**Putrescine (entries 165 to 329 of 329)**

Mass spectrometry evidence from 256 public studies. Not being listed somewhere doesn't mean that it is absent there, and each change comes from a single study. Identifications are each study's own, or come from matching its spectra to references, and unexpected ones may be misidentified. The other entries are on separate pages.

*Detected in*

  rumen contents (Ovis aries) | 1 study
  root (Panicum virgatum with Laccaria bicolor) | 1 study
  rhizome (Paris fargesii) | 1 study
  rhizome (Paris forrestii) | 1 study
  rhizome (Paris polyphylla) | 1 study
  rhizome (Paris polyphylla var. yunnanensis) | 1 study
  hepatopancreas (Penaeus vannamei) | 1 study
  mycelium (Penicillium italicum) | 1 study
  mycelium (Phytophthora nicotianae) | 1 study
  leaf (Pisum sativum) | 1 study
  hemolymph (Plagiodera versicolora) | 1 study
  leaf (Populus deltoides) | 1 study
  phloem (Populus deltoides) | 1 study
  phloem (Populus tremula) | 1 study
  cambium (Populus tremula) | 1 study
  expanding xylem (Populus tremula) | 1 study
  mature xylem (Populus tremula) | 1 study
  cultured cells (Proteus mirabilis) | 1 study
  cultured cells (Pseudomonas putida) | 1 study
  feces (Rattus norvegicus) | 1 study
  cecal content (Rattus norvegicus) | 1 study
  blood serum (Rattus norvegicus) | 1 study
  urine (Rattus norvegicus) | 1 study
  NRK-49F cells (Rattus norvegicus) | 1 study
  cultured cells (Saccharomyces cerevisiae) | 1 study
  intestinal contents (Siniperca chuatsi) | 1 study
  ovary (Solanum lycopersicum) | 1 study
  shoot (Solanum tuberosum) | 1 study
  cultured cells (Staphylococcus aureus) | 1 study
  cultured cells (Streptococcus pneumoniae) | 1 study
  cultured cells (Streptomyces virginiae) | 1 study
  embryo (Strongylocentrotus purpuratus) | 1 study
  cecal content (Sus scrofa) | 1 study
  colon contents (Sus scrofa) | 1 study
  heart (Sus scrofa) | 1 study
  cultured cells (Thalassiosira sp.) | 1 study
  feces (Trachemys scripta elegans) | 1 study
  spike (Triticum aestivum) | 1 study
  bloodstream form (Trypanosoma brucei) | 1 study
  leaf (Vitis vinifera) | 1 study
  leaf (Zea mays) | 1 study
  hindgut (microbial community with Apis mellifera) | 1 study
  fermented vegetable (microbial community with Brassica napus with Allium chrysanthum) | 1 study
  supragingival dental plaque (microbial community with Homo sapiens) | 1 study
  coastal seawater (microbial community) | 1 study
  periphyton (microbial community) | 1 study
  rhizosphere soil (microbial community with Glycine max) | 1 study

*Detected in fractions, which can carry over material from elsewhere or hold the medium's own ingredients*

  cultured cells, culture medium (Akkermansia muciniphila) | 1 study
  leaf surface, surface wash (Arabidopsis thaliana) | 1 study
  cultured cells, culture medium (Enterococcus faecium) | 1 study
  cultured cells, cell extract (Escherichia coli) | 1 study
  cell lysate, cell extract (Escherichia coli) | 1 study
  Caco-2 cells, culture medium (Homo sapiens) | 1 study
  leaf, apoplast (Hordeum vulgare) | 1 study
  leaf, apoplast (Hordeum vulgare with Xanthomonas translucens) | 1 study
  cultured cells, culture medium (Klebsiella aerogenes) | 1 study
  cultured cells, culture medium (Lacticaseibacillus rhamnosus) | 1 study
  leaf surface, surface exudates (Lactuca sativa with Escherichia coli) | 1 study
  bone marrow, blood plasma (Macaca mulatta with Plasmodium knowlesi) | 1 study
  cultured cells, culture medium (Morganella morganii) | 1 study
  MSIE cells, culture medium (Mus musculus) | 1 study
  mammary epithelial organoids, culture medium (Mus musculus) | 1 study
  mammary gland, culture medium (Mus musculus) | 1 study
  root, root exudates (Musa acuminata) | 1 study
  cultured cells, culture medium (Proteus mirabilis) | 1 study
  cultured cells, culture medium (Providencia stuartii) | 1 study
  cultured cells, culture medium (Saccharomyces cerevisiae) | 1 study
  cultured cells, culture medium (microbial community) | 1 study
  synthetic bacterial community culture, culture medium (microbial community) | 1 study
  coral reef seawater, dissolved organic matter (microbial community) | 1 study

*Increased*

  stroke ipsilateral vs sham, 1 day — brain tissue (cortex, hippocampus and thalamus) of male C57BL/6J mice — 3.2x (n=6)
  stroke ipsilateral vs sham, 2 weeks — brain tissue (cortex, hippocampus and thalamus) of male C57BL/6J mice — 2.7x (n=6)
  stroke ipsilateral vs sham, 4 weeks — brain tissue (cortex, hippocampus and thalamus) of male C57BL/6J mice — 1.7x (n=6)
  SARS-CoV-2 (24 h) vs mock — human Calu-3 lung adenocarcinoma cells — 4x (n=4)
  human serum vs RPMI medium — Staphylococcus aureus strain BPH2760 cells — 2.6x (n=6)
  human serum vs RPMI medium — Staphylococcus aureus strain BPH2900 cells — 3.2x (n=6)
  human serum vs RPMI medium — Staphylococcus aureus strain BPH2947 cells — 5.7x (n=6)
  human serum vs RPMI medium — Staphylococcus aureus strain BPH2986 cells — 6x (n=6)
  60 PSU vs 35 PSU salinity (24 h) — cells of Phaeodactylum tricornutum CCMP 2561 cultures — 2x (n=5)
  antibiotic cocktail (3 days) vs untreated — faeces of 8-week-old male C57BL/6 mice — 10x (n=38)
  infants vs their mothers — human feces — 5.5x (n=65)
  pulmonary tuberculosis with type 2 diabetes vs healthy — feces of adults — 4.4x (n=13)
  redeye mutant vs iso31 control — heads of mixed-sex adult Drosophila melanogaster on the iso31 background — 2x (n=5)
  myocardial ischemia-reperfusion (infarct border zone) vs sham — left ventricular myocardium of male C57BL/6J mice — 3x (n=8)
  severe drought vs well-watered, non-inoculated — leaves of Chimonobambusa quadrangularis seedlings — 2.2x (n=3)
  stepwise salt acclimation to 25 mM NaCl vs no salt — rosette leaves of soil-grown Arabidopsis thaliana Col-0 plants — 2.1x (n=6)
  stepwise salt acclimation to 50 mM NaCl vs no salt — rosette leaves of soil-grown Arabidopsis thaliana Col-0 plants — 5x (n=6)
  stepwise salt acclimation to 75 mM NaCl vs no salt — rosette leaves of soil-grown Arabidopsis thaliana Col-0 plants — 8.7x (n=6)
  esca chlorotic leaves vs healthy vines — leaves of field-grown Vitis vinifera 'Malvasia Fina' vines — 7.3x (n=6)
  esca scorched leaves vs healthy vines — leaves of field-grown Vitis vinifera 'Malvasia Fina' vines — 2.3x (n=6)
  stepwise NaCl to 25 mM vs no added salt — rosette leaves of soil-grown Arabidopsis thaliana Col-0 plants — 2.1x (n=5)
  stepwise NaCl to 50 mM vs no added salt — rosette leaves of soil-grown Arabidopsis thaliana Col-0 plants — 2.4x (n=5)
  stepwise acclimation to 25 mM NaCl vs no added salt — rosette leaves of soil-grown Arabidopsis thaliana Col-0 plants — 2.2x (n=6)
  stepwise acclimation to 50 mM NaCl vs no added salt — rosette leaves of soil-grown Arabidopsis thaliana Col-0 plants — 2.8x (n=6)
  stepwise acclimation to 75 mM NaCl vs no added salt — rosette leaves of soil-grown Arabidopsis thaliana Col-0 plants — 4.4x (n=6)
  2-h nighttime restricted feeding vs ad libitum regular diet — liver of young male C57BL/6J mice — 2.4x (n=5)
  cigarette smoke vs filtered air, 6 months — lung of female ApoE-/- mice — 1.9x (n=9)
  early-stage lung adenocarcinoma tumour vs paired normal adjacent tissue — resected lung tissue from patients with early-stage lung adenocarcinoma — 2.5x (n=65)
  tumor (oncogenes induced) vs normal (never induced) — spent culture medium of 3D organoids grown from primary mammary epithelial cells of TetO-cMYC/TetO-Neu/MMTV-rtTA mice — 3x (n=4)
  residual (oncogenes induced then withdrawn) vs normal (never induced) — spent culture medium of 3D organoids grown from primary mammary epithelial cells of TetO-cMYC/TetO-Neu/MMTV-rtTA mice — 2.2x (n=4)
  regressed-tumor residual glands vs healthy wild-type glands — culture medium of mammary gland explants from TetO-cMYC/TetO-Neu/MMTV-rtTA model mice cultured for 8 h — 2x (n=3)
  2 mM butyrate (2 days) vs untreated — immortalized mouse small intestinal epithelial (MSIE) cells — 1.8x (n=4)
  KMT9α siRNA knockdown vs control siRNA (72 h) — human PC-3M prostate cancer cells — 9x (n=6)
  clenbuterol (5 days) vs regular water, both overnight fasted — quadriceps muscle of adult male C57BL/6NTac mice — 19x (n=7)
  clenbuterol (5 days) vs regular water, both 60 min after i.p. glucose — quadriceps muscle of adult male C57BL/6NTac mice — 14x (n=7)
  LPS (100 ng/ml, 24 h) vs untreated — polar metabolite extracts of mouse RAW 264.7 macrophage cells — 3.1x (n=3)
  H. pylori PMSS1 infection vs uninfected — mouse RAW 264.7 macrophage cells — 21x (n=4)
  ahp2,3,5 triple mutant vs wild type, both 200 mM NaCl for 24 h — whole 11-day-old Arabidopsis thaliana seedlings grown on agar plates — 1.8x (n=3)
  arr1,10,12 triple mutant vs wild type, both 200 mM NaCl for 24 h — whole 11-day-old Arabidopsis thaliana seedlings grown on agar plates — 1.5x (n=3)
  gradual NaCl stress up to 150 mM vs control — shoots of Lotus japonicus MG-20 plants — 2.5x (n=6)
  50 mM NaCl from germination vs no salt — shoots of 28-day-old soil-grown Lotus japonicus Gifu plants — 3.1x (n=7)
  75 mM NaCl from germination vs no salt — shoots of 28-day-old soil-grown Lotus japonicus Gifu plants — 5.2x (n=5)
  acute wound edge day 1 vs unwounded skin — skin biopsies from the lower leg of older human adults — 1.7x (n=13)
  acute wound edge day 7 vs unwounded skin — skin biopsies from the lower leg of older human adults — 1.9x (n=13)
  chronic venous ulcer edge vs unwounded skin — skin biopsies from the lower leg of older human adults — 3.8x (n=9)
  deoxynivalenol vs water mock at 24 h, cultivar Remus — treated spikelets with rachis from flowering ears of Triticum aestivum — 2x (n=5)
  deoxynivalenol vs water mock at 48 h, cultivar Remus — treated spikelets with rachis from flowering ears of Triticum aestivum — 3.1x (n=5)
  deoxynivalenol vs water mock at 96 h, cultivar Remus — treated spikelets with rachis from flowering ears of Triticum aestivum — 2.5x (n=5)
  deoxynivalenol vs water mock at 12 h, parent line CM — treated spikelets with rachis from flowering ears of Triticum aestivum — 2.4x (n=5); this study has 15 more such comparisons
  Acetobacter fabarum growth (72 h) vs mock incubation (72 h) — sterile-filtered whey from cow milk fermented 72 h by Lactococcus lactis — 2x (n=3)

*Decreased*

  cisplatin (10 µM, 24 h) vs control — cisplatin-resistant human A2780/DDP ovarian cancer cells — 3.8x (n=3)
  500 µM eflornithine (24 h) vs untreated — cultured bloodstream-form Trypanosoma brucei strain 427 cells — 100x (n=3)
  postnatal day 56 vs postnatal day 21, vehicle-treated — mid-brain segment including basal ganglia of C57BL/6 mice — 2.3x (n=6)
  ASN2 deletion vs wild type, both 3 h in DMEM — Candida glabrata cells incubated in DMEM — 3x (n=6)
  engineered succinate producer (with glycine) vs wild type — culture supernatant of Saccharomyces cerevisiae CEN.PK strains grown in glucose minimal medium — 1.6x (n=3)
  evolved (no glycine) vs parental fumarate producer (with glycine) — culture supernatant of Saccharomyces cerevisiae CEN.PK strains grown in glucose minimal medium — 1.8x (n=3)
  IPTG plus PPDA vs no inducer, BL21(IL3) pET15b-eGFP — methanol extracts of Escherichia coli BL21-derived expression strains grown in LB — 1.9x (n=3)
  Pkm2 knockout (4-hydroxytamoxifen-induced Cre-ER) vs wild type — immortalized mouse embryonic fibroblasts (Pkm2 floxed, Cre-ER) — 1.9x (n=4)
  black rice varieties vs brown rice varieties — mature unmilled grains of Asian rice (Oryza sativa) varieties — 3.2x (n=4)
  red rice varieties vs brown rice varieties — mature unmilled grains of Asian rice (Oryza sativa) varieties — 2.6x (n=4)
  2.5 mM metformin vs untreated (48 h), both in 5 mM glucose — human HepG2 hepatocellular carcinoma cells — 4.7x (n=6)
  glucose deprivation (14 h) vs high glucose — human HSC-3 oral squamous cell carcinoma cells — 3.3x (n=5)
  young-donor vs aged-donor fecal microbiota transplant, both in aged mice — intestinal digesta of female ICR mice after antibiotic treatment and fecal microbiota transplantation — 2.3x (n=6)
  40 vs 20 days after topping, field site LF — leaves of field-grown Nicotiana tabacum cv. K326 plants — 2.9x (n=3)
  esca scorched vs chlorotic leaves — leaves of field-grown Vitis vinifera 'Malvasia Fina' vines — 2.9x (n=6)
  postnatal day 56 vs postnatal day 21, vehicle-treated — liver of C57BL/6 mice — 2.5x (n=6)
  smoking cessation after 3 months vs continued cigarette smoke, 6 months — lung of female ApoE-/- mice — 1.7x (n=9)
  residual (oncogenes induced then withdrawn) vs normal (never induced) — 3D organoids grown from primary mammary epithelial cells of TetO-cMYC/TetO-Neu/MMTV-rtTA mice — 1.6x (n=14)
  methylation-defective PKM2 (3RK) vs wild-type PKM2, both re-expressed in PKM2 knockout cells — human MCF-7 breast cancer cells — 1.7x (n=4)
  IACS-010759 vs untreated, IACS-responsive PDX — xenografts in Swiss nude mice of an IACS-010759-responsive patient-derived ER+ breast cancer bone metastasis model — 3.2x (n=5)
  AOAA (250 µM, 24 h) vs untreated, both infected with H. pylori — mouse RAW 264.7 macrophage cells — 1.9x (n=6)
  14 vs 7 days after flowering, cultivar 9311 — developing grains of field-grown rice (Oryza sativa) — 31x (n=4)
  NaCl up to 150 mM vs no added salt — shoots of Lotus corniculatus var. San Gabriel plants — 2.9x (n=6)
  NaCl up to 150 mM vs no added salt — shoots of Lotus creticus plants — 2x (n=6)
  NaCl up to 150 mM vs no added salt — shoots of Lotus japonicus Gifu B129 plants — 4x (n=6)
  NaCl up to 150 mM vs no added salt — shoots of Lotus uliginosus var. LE G27 plants — 2.3x (n=6)
  gradual NaCl stress up to 150 mM vs control — shoots of Lotus burttii B303 plants — 1.9x (n=6)
  gradual NaCl stress up to 150 mM vs control — shoots of Lotus corniculatus var. San Gabriel plants — 2.1x (n=6)
  gradual NaCl stress up to 150 mM vs control — shoots of Lotus japonicus Gifu B-129 plants — 1.7x (n=6)
  gradual NaCl stress up to 150 mM vs control — shoots of Lotus uliginosus var. LE G27 plants — 1.6x (n=6)
  embryonic day 27 vs embryonic day 21 — skin of female Yulin black duck embryos — 3.6x (n=6)
  late-maturing CE3027 vs early-maturing CE3130, both not grafted — tubers of greenhouse-grown diploid potato lines — 1.5x (n=5)

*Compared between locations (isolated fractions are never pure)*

  anterior insular cortex vs parietal cortex — cerebral cortex of adult crab-eating macaques — 1.6x higher (n=5)
  ipsilateral vs contralateral hemisphere, 1 day after stroke — brain tissue (cortex, hippocampus and thalamus) of male C57BL/6J mice — 3.2x higher (n=7)
  ipsilateral vs contralateral hemisphere, 2 weeks after stroke — brain tissue (cortex, hippocampus and thalamus) of male C57BL/6J mice — 2.3x higher (n=6)
  flower vs leaf — Oldenlandia corymbosa — 2.8x higher (n=6)
  fruit vs flower — Oldenlandia corymbosa — 7.1x lower (n=6)
  fruit vs flower — Oldenlandia diffusa — 6.4x lower (n=6)
  induced renal tubular epithelial cells vs the embryonic fibroblasts they were reprogrammed from, both untreated — Mus musculus — 4.2x higher (n=3)
  induced renal tubular epithelial cells vs mIMCD-3 cells, both untreated — Mus musculus — 15x higher (n=3)
  leaf vs root — Oldenlandia corymbosa — quantified only in O. corymbosa leaf (n=6)
  leaf vs root — Oldenlandia diffusa — quantified only in O. diffusa leaf (n=6)
  mature xylem vs expanding xylem — tangential cryosections of the stem wood-forming zone of mature Populus tremula trees — 2.2x lower (n=5)
  stem vs root — Oldenlandia corymbosa — quantified only in O. corymbosa stem (n=6)
  stem vs root — Oldenlandia diffusa — quantified only in O. diffusa stem (n=6)